Polar metabolites and fatty acids in Streptococcus pyogenes PS006 (M28) cells in RPMI 1640

PS006 is an emm type M28 Streptococcus pyogenes isolate from urine. Cells were pre-grown in brain heart infusion and incubated briefly in RPMI 1640 medium. They were then washed in cold saline and extracted, and their derivatized metabolites were quantified by targeted GC-MS/MS.

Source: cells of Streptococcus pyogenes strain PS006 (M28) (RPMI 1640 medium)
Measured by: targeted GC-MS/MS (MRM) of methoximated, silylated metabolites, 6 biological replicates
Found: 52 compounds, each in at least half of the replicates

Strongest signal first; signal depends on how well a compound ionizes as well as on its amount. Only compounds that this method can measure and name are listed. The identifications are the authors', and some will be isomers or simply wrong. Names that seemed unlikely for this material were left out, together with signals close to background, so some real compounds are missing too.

1. Aspartic acid
2. Glutamic acid
3. Asparagine
4. 3-Phosphoglyceric acid
5. Threonine
6. Serine
7. Ornithine
8. Palmitic acid
9. Glycerol 3-phosphate
10. Glycine
11. Proline
12. Stearic acid
13. Nicotinamide
14. Lactic acid
15. Dihydroxyacetone phosphate
16. Adenine
17. Phosphoenolpyruvic acid
18. Uracil
19. Valine
20. Uridine
21. 2-Phosphoglyceric acid
22. Leucine
23. Glycerol  seen in 3 of 6
24. Fructose
25. Phenylalanine
26. Lysine
27. Myristic acid
28. Pyruvic acid
29. Isoleucine
30. Fumaric acid
31. Adenosine
32. Thymine
33. Pantothenic acid
34. Oleic acid
35. Methionine
36. Alanine
37. Lauric acid
38. Palmitoleic acid
39. Tyrosine
40. Ribose 5-phosphate
41. Glucose
42. Galactose
43. Ribose
44. Succinic acid
45. Cysteine
46. Citric acid
47. 2-Oxoglutaric acid
48. Nicotinic acid
49. Fructose 1-phosphate
50. Carbamoylaspartic acid  seen in 4 of 6
51. Ribulose 5-phosphate  seen in 5 of 6
52. Malic acid

Besides aspartic and glutamic acid, serine and proline rank unusually high in this strain. Fatty acids are represented mainly by palmitic and stearic acid.